**Targeted LC-MS/MS metabolites of Brassica napus guard cells under ambient CO2**

Guard cells were enriched from leaves of oilseed rape (Brassica napus) by removing the other leaf layers and briefly digesting cell walls. The stomata were opened in light and kept at ambient 400 ppm CO2, then collected at the start of a time course. This is the baseline sample for a study of how elevated CO2 closes stomata. A targeted multiple-reaction-monitoring method measured a predefined panel of amino acids, nucleosides, phenylpropanoids, vitamins and plant hormones, including jasmonic acid.

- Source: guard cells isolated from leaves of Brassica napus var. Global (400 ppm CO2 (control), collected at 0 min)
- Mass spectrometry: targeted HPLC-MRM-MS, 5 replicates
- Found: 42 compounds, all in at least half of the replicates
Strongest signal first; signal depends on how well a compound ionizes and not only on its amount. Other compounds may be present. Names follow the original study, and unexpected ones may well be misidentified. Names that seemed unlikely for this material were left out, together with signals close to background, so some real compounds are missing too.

- Phenylalanine
- Glutamine
- Adenosine
- Guanosine
- Aspartic acid
- Lysine
- Uridine
- Cytidine
- Maltose
- 5'-Methylthioadenosine
- Jasmonic acid
- Orotic acid
- Ferulic acid
- Threonine
- Alanine
- Citrulline
- Glutamic acid
- Methionine
- Guanine
- Glutathione disulfide
- Arginine
- Ornithine
- Dehydroascorbic acid
- Adenine
- Riboflavin
- Histidine
- Cysteine
- Coumaric acid
- Hypoxanthine
- Asparagine
- Indole-3-carboxylic acid
- Nicotinamide
- Thiamine
- Shikimic acid
- Cinnamic acid
- Allantoin
- Raffinose
- Indole-3-acetic acid
- Uracil
- Glycolic acid
- Nicotinic acid
- Homomethionine

Signals in targeted assays depend on each compound's ionization, so the ranking compares intensities, not amounts. Phenylalanine, glutamine and nucleosides such as adenosine and guanosine give the strongest signals. The phenylpropanoids ferulic, coumaric and cinnamic acid, jasmonic acid, and the glucosinolate precursor homomethionine typical of brassicas are also detected.